# TG 12:0_14:0_16:0

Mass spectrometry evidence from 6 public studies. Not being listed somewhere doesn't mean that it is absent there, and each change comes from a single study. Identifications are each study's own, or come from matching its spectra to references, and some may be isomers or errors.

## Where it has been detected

* blood plasma (Homo sapiens)  2 studies
* colorectal tumor (Homo sapiens)  1 study
* breast milk (Homo sapiens)  1 study
* skin (Mus musculus)  1 study
* milk (Mus musculus)  1 study